**LPE O-16:1**

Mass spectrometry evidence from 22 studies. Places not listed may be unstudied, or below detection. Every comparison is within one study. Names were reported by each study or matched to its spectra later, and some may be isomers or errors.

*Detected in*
  blood plasma (Bos taurus); 2 studies
  blood plasma (Homo sapiens); 2 studies
  blood serum (Felis catus); 1 study
  jejunal contents (Gallus gallus); 1 study
  blood serum (Homo sapiens); 1 study
  DLD-1 cells (Homo sapiens); 1 study
  colon (Macaca fascicularis); 1 study
  hippocampus (Mus musculus); 1 study
  heart (Mus musculus); 1 study
  spleen B cells (Mus musculus); 1 study
  blood serum (Mus musculus); 1 study
  brain (Mus musculus); 1 study
  subcutaneous adipose tissue (Mus musculus); 1 study
  kidney (Mus musculus); 1 study
  brown adipose tissue (Mus musculus); 1 study
  feces (Mus musculus); 1 study
  abdominal aorta (Oryctolagus cuniculus); 1 study
  skeletal muscle satellite cells (Ovis aries); 1 study
  longissimus dorsi muscle (Ovis aries); 1 study
  liver (Rattus norvegicus); 1 study

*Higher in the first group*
  abdominal aorta of New Zealand white rabbits; balloon-injury atherosclerosis vs sham operation: 1.8-fold (n=6)
  cultured skeletal muscle satellite cells isolated from longissimus dorsi of 1-day-old Hu sheep; insulin adipogenic induction vs uninduced: 3.7-fold (n=6)